# 1-Caffeoylquinic acid

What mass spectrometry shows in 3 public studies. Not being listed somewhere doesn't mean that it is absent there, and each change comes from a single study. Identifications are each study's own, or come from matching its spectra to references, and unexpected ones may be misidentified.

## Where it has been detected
• leaf (Camellia sinensis)	1 study
• phloem (Populus tremula)	1 study
• cambium (Populus tremula)	1 study
• expanding xylem (Populus tremula)	1 study
• mature xylem (Populus tremula)	1 study
• leaf (Smallanthus sonchifolius)	1 study

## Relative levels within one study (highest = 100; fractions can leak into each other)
• Populus tremula: cambium 100, phloem 69, expanding xylem 38, mature xylem 32

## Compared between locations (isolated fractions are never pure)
• tangential cryosections of the stem wood-forming zone of mature Populus tremula trees; expanding xylem vs cambium: 2.5× lower (n=5)